## N-Acetylspermidine

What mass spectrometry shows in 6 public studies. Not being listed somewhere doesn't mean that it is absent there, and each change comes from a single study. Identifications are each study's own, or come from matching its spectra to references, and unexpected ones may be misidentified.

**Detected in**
• young adult (Caenorhabditis elegans)	1 study
• blood plasma (Homo sapiens)	1 study
• SCC13 cells (Homo sapiens)	1 study
• ascending aorta (Homo sapiens)	1 study
• promastigotes (Leishmania donovani)	1 study
• NRK-49F cells (Rattus norvegicus)	1 study